PE P-18:1_22:6

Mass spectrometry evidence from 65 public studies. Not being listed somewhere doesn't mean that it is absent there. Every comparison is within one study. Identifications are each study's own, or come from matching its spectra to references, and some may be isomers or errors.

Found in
• blood plasma (Homo sapiens)  4 studies
• heart (Mus musculus)  4 studies
• hippocampus (Mus musculus)  3 studies
• liver (Mus musculus)  3 studies
• blood serum (Homo sapiens)  2 studies
• A549 cells (Homo sapiens)  2 studies
• blood serum (Mus musculus)  2 studies
• colon (Mus musculus)  2 studies
• skin (Mus musculus)  2 studies
• brain (Mus musculus)  2 studies
• coelomic fluid (Azumapecten farreri)  1 study
• semen (Capra hircus)  1 study
• brain (Eleutheronema tetradactylum)  1 study
• HCT116 cells (Homo sapiens)  1 study
• HL-60 cells (Homo sapiens)  1 study
• Huh7 cells (Homo sapiens)  1 study
• iPSC-derived brain organoids (Homo sapiens)  1 study
• colorectal tumor (Homo sapiens)  1 study
• HEC-1-B cells (Homo sapiens)  1 study
• A549 cells (Homo sapiens with Alphainfluenzavirus influenzae)  1 study
• 786-O xenograft tumor (Homo sapiens with Mus musculus)  1 study
• cortical organoids (Homo sapiens)  1 study
• SH-SY5Y cells (Homo sapiens)  1 study
• saliva (Homo sapiens)  1 study
• red blood cells (Homo sapiens)  1 study
• gingiva (Homo sapiens)  1 study
• meningioma (Homo sapiens)  1 study
• OVCAR-8 cells (Homo sapiens)  1 study
• 786-O cells (Homo sapiens)  1 study
• cerebral cortex (Homo sapiens)  1 study
• corpus callosum (Homo sapiens)  1 study
• PANC-1 cells (Homo sapiens)  1 study
• SW1990 cells (Homo sapiens)  1 study
• tumor-associated macrophages (Mus musculus)  1 study
• BV-2 cells (Mus musculus)  1 study
• frontal lobe (Mus musculus)  1 study
• skin wound (Mus musculus)  1 study
• blood plasma (Mus musculus)  1 study
• spleen B cells (Mus musculus)  1 study
• 4T1 tumor (Mus musculus)  1 study
• C2C12 cells (Mus musculus)  1 study
• stomach (Mus musculus)  1 study
• kidney (Mus musculus)  1 study
• cerebral cortex (Mus musculus)  1 study
• retina (Mus musculus)  1 study
• colon contents (Mus musculus)  1 study
• colon contents (Mus musculus with Trichinella spiralis)  1 study
• skeletal muscle satellite cells (Ovis aries)  1 study
• hippocampus (Rattus norvegicus)  1 study
• left ventricle (Rattus norvegicus)  1 study
• intestine (Seriola dumerili)  1 study
• blood serum (Sus scrofa)  1 study
• abdominal subcutaneous adipose tissue (Sus scrofa)  1 study
• perivascular adipose tissue (Sus scrofa)  1 study
• bone marrow adipose tissue (Sus scrofa)  1 study
• mesenteric adipose tissue (Sus scrofa)  1 study
• epicardial adipose tissue (Sus scrofa)  1 study
• omental adipose tissue (Sus scrofa)  1 study
• subcutaneous adipose tissue (Sus scrofa)  1 study
• intermuscular adipose tissue (Sus scrofa)  1 study
• mammary adipose tissue (Sus scrofa)  1 study
• pericardial adipose tissue (Sus scrofa)  1 study
• perirenal adipose tissue (Sus scrofa)  1 study
• retroperitoneal adipose tissue (Sus scrofa)  1 study
• spleen-associated adipose tissue (Sus scrofa)  1 study
• liver (Sus scrofa)  1 study
• blubber (Tursiops truncatus)  1 study

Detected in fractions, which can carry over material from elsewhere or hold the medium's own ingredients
• U251 cells, Golgi apparatus (Homo sapiens)  1 study
• U251 cells, endoplasmic reticulum (Homo sapiens)  1 study
• brain, Golgi apparatus (Homo sapiens)  1 study

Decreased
• human blood plasma | rheumatoid arthritis not responding to treatment vs healthy | 1.7x (n=10)
• SV40 large T-immortalized mouse embryonic fibroblasts | TOFA (8 h) vs DMSO | 1.9x (n=3)
• SV40 large T-immortalized mouse embryonic fibroblasts | TOFA plus erastin vs erastin alone (8 h) | 1.6x (n=3)

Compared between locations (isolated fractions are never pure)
• Homo sapiens U251 cells | endoplasmic reticulum vs Golgi apparatus, IDH1 wild-type cells | 2.2x lower (n=3)